Title: Metabolites detected in Kitasatospora aureofaciens mycelium by negative-mode LC-MS

Kitasatospora aureofaciens (formerly Streptomyces aureofaciens) is a filamentous soil actinomycete that produces the tetracycline antibiotics. Mycelium was harvested after 48 h of fermentation from the wild-type strain and from a strain overexpressing accA, the alpha subunit of acyl-CoA carboxylase, which carboxylates acetyl- or propionyl-CoA into the malonyl- and methylmalonyl-CoA extender units used in polyketide and fatty acid synthesis. This list names the metabolites annotated in extracts from both strains taken together.

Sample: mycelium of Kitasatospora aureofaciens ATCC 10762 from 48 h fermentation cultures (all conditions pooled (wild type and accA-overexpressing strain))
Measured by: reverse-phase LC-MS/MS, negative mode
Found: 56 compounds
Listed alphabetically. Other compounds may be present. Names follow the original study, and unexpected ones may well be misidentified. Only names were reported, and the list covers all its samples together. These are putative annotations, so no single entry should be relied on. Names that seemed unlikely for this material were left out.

2-Deoxyribose 5-phosphate
2-Keto-3-deoxy-6-phosphogluconic acid
3-Hydroxyisobutyric acid
3-Methyl-2-oxovaleric acid
3-Phosphoglyceric acid
ADP
Ala-Ala
AMP
Anhydrotetracycline
Aspartic acid
cGMP
Citric acid
Coenzyme A
Coproporphyrin III
dAMP
dTMP
Ectoine
FAD
FMN
GDP
Glu-Thr
Glutamic acid
Glutamine
Glutaric acid
Gly-Glu
Gly-Phe
Glyceric acid
GMP
Guanosine
Histidine
Inosine
Malic acid
myo-Inositol
NAD+
NADP+
Pantothenic acid
PE 15:0_16:1
PE 15:0_17:1
Phosphate
Porphobilinogen
Ribulose 5-phosphate
S-Adenosylhomocysteine
Sedoheptulose 7-phosphate
Succinic acid
Thymidine
Tryptophan
Tyrosine
UDP
UDP-galactose
UDP-glucuronic acid
UDP-N-acetylglucosamine
UDP-N-Acetylmuramoyl-alanyl-glutamate
UMP
Uridine
Xanthine
Xanthosine 5'-monophosphate

Besides central carbon intermediates, nucleotides and redox cofactors, the list includes anhydrotetracycline, a late intermediate on the tetracycline biosynthetic pathway. UDP-N-acetylmuramoyl-alanyl-glutamate and UDP-N-acetylglucosamine are peptidoglycan precursors, and ectoine is a compatible solute that many streptomycetes make. The phosphatidylethanolamines carry odd-chain 15:0 acyl groups, which fits the branched-chain fatty acids common in actinomycete membranes.